Primary metabolites identified by GC-MS in the fruit pulp of red-skinned pitaya (Hylocereus) cultivars

Pulp was taken from fruits of red-skinned pitaya cultivars selected from a hybrid of Hylocereus monacanthus and Hylocereus undatus. The cultivars, which include ones with red, white or pink pulp, were grown in one orchard. Fruits were harvested from the black-seed stage, through pulp coloration, to maturity. Polar extracts were chemically derivatized so that sugars, sugar alcohols, organic acids and amino acids could be separated by gas chromatography and identified by their mass spectra.

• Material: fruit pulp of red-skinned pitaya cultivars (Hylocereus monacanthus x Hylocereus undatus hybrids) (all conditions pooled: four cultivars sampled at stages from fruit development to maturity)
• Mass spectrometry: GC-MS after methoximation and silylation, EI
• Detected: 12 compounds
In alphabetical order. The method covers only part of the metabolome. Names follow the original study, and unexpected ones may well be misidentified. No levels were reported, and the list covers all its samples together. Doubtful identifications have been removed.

• 2-Oxoglutaric acid
• Aspartic acid
• Citramalic acid
• Citric acid
• Fructose
• Glucose
• Glycine
• Inositol
• Malic acid
• Oxalic acid
• Sorbitol
• Sucrose

The identified compounds are mainly soluble sugars (glucose, fructose, sucrose), the sugar alcohols sorbitol and inositol, and organic acids, including several tricarboxylic acid cycle intermediates such as citrate, malate and 2-oxoglutarate. Citramalic acid, a less commonly reported fruit acid, is also among them. Two amino acids, glycine and aspartic acid, also appear.